## Metabolites in Lotus corniculatus leaves from a grassland biodiversity experiment

Leaves of bird's-foot trefoil (Lotus corniculatus), a nitrogen-fixing legume, were harvested at peak biomass in a long-running grassland biodiversity experiment. Aqueous methanol extracts were analysed by reversed-phase liquid chromatography–mass spectrometry in positive mode, and compounds were annotated by software from fragmentation spectra, so names are putative.

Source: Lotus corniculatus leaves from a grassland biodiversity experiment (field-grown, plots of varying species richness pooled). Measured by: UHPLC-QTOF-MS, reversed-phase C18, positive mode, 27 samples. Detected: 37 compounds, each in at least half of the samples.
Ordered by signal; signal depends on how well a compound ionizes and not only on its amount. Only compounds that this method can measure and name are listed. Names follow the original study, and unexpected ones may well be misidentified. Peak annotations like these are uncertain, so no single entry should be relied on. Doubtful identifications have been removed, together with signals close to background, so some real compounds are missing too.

Compound,Seen in
Catechin,27/27
LPC 16:0,27/27
LPE 18:2,27/27
LPC 18:3,27/27
Glutamic acid,27/27
LPE 18:3,27/27
Quercetin 3-O-malonylglucoside,26/27
Soyasaponin I,27/27
Thr-Pro,27/27
13-HOTrE,27/27
Asparagine,17/27
Oleanolic acid,23/27
LPE 16:0,27/27
Ser-Pro,27/27
Pantothenic acid,27/27
Aspartic acid,27/27
Luteolin 7-glucoside,27/27
Tyrosine,27/27
Procyanidin C1,27/27
Adenine,27/27
Roseoside,27/27
Coumaric acid,27/27
Arginine,26/27
Glutamine,27/27
Soyasaponin III,26/27
Ferulic acid,22/27
Quercitrin,22/27
MGMG 18:2,20/27
Pyridoxine,27/27
Traumatic acid,27/27
Soyasaponin II,21/27
Ser-Ile,27/27
N-Acetylglutamic acid,27/27
LPE 18:0,27/27
LPE 18:1,27/27
gamma-Glu-Val,26/27
Ile-Pro,27/27

Catechin leads, with quercetin glycosides and procyanidin C1 also detected, in keeping with the condensed tannins known from this species. Soyasaponins I, II and III, typical legume triterpene saponins, and several proline-containing dipeptides also appear.